# Glucosylceramide species in the free lipids of newborn mouse epidermis (Fatp4 heterozygous controls)

Epidermis was peeled from the trunk skin of newborn mice, and its solvent-extractable lipids were fractionated. The glucosylceramide fraction was analysed by direct-infusion high-resolution mass spectrometry in negative-ion mode. The mice carry one copy of a loss-of-function allele of Fatp4 (Slc27a4), an acyl-CoA synthetase needed for the skin barrier, and served as controls in a study of the knockout. Epidermal glucosylceramides are the precursors of the extracellular ceramides that make up the permeability barrier of the cornified layer.

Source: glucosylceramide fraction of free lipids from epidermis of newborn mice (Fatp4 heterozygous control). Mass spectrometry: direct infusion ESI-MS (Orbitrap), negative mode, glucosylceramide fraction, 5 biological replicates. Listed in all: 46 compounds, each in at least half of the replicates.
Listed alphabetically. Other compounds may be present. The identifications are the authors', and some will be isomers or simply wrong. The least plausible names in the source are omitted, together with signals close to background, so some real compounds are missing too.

  GlcCer 17:0;O2/26:0 or GlcCer 18:0;O2/25:0
  GlcCer 17:1;O2/16:0;(2OH)
  GlcCer 17:1;O2/24:0 or GlcCer 18:1;O2/23:0
  GlcCer 17:1;O2/26:0 or GlcCer 18:1;O2/25:0
  GlcCer 17:1;O2/32:0;O(FA 18:2) or GlcCer 18:1;O2/31:0;O(FA 18:2)
  GlcCer 17:1;O2/34:1;O
  GlcCer 17:1;O2/34:1;O(FA 18:2) or GlcCer 18:1;O2/33:1;O(FA 18:2)
  GlcCer 18:0;O2/16:0;(2OH)
  GlcCer 18:0;O2/24:0
  GlcCer 18:0;O2/26:0
  GlcCer 18:0;O2/27:1;(2OH) or GlcCer 18:1;O2/27:0;(2OH)
  GlcCer 18:0;O3/22:0
  GlcCer 18:0;O3/23:0
  GlcCer 18:0;O3/24:0
  GlcCer 18:0;O3/25:0
  GlcCer 18:0;O3/26:0
  GlcCer 18:1;O2/16:0
  GlcCer 18:1;O2/16:0;(2OH)
  GlcCer 18:1;O2/18:0
  GlcCer 18:1;O2/20:0
  GlcCer 18:1;O2/22:0
  GlcCer 18:1;O2/22:0;(2OH)
  GlcCer 18:1;O2/23:0;(2OH)
  GlcCer 18:1;O2/24:0
  GlcCer 18:1;O2/24:0;(2OH) or GlcCer 16:1;O2/26:0;(3OH)
  GlcCer 18:1;O2/24:1
  GlcCer 18:1;O2/24:1;(2OH)
  GlcCer 18:1;O2/25:0;(2OH) or GlcCer 17:1;O2/26:0;(3OH)
  GlcCer 18:1;O2/26:0
  GlcCer 18:1;O2/26:0;(2OH) or GlcCer 18:1;O2/26:0;(3OH)
  GlcCer 18:1;O2/26:1
  GlcCer 18:1;O2/26:1;(2OH)
  GlcCer 18:1;O2/27:0 or GlcCer 17:1;O2/28:0
  GlcCer 18:1;O2/28:0
  GlcCer 18:1;O2/28:0;(2OH) or GlcCer 18:0;O2/28:1;(2OH)
  GlcCer 18:1;O2/30:0;O(FA 18:2)
  GlcCer 18:1;O2/32:0;O
  GlcCer 18:1;O2/32:0;O(FA 18:2)
  GlcCer 18:1;O2/32:1;O
  GlcCer 18:1;O2/32:1;O(FA 18:2)
  GlcCer 18:1;O2/34:1;O
  GlcCer 18:1;O2/34:1;O(FA 18:2)
  GlcCer 18:1;O2/34:2;O(FA 18:2)
  GlcCer 18:1;O2/35:1;O(FA 18:2) or GlcCer 17:1;O2/36:1;O(FA 18:2)
  GlcCer 18:1;O2/36:1;O
  GlcCer 18:1;O2/36:1;O(FA 18:2)

This list spans several epidermal glucosylceramide classes. It includes non-hydroxy species on sphingosine, sphinganine and phytosphingosine bases, and α-hydroxy species. It also includes ω-hydroxy species with ultralong acyl chains of 30 to 36 carbons, many of them esterified with linoleate (18:2). The controls are heterozygous for the Fatp4 mutation, not wild type.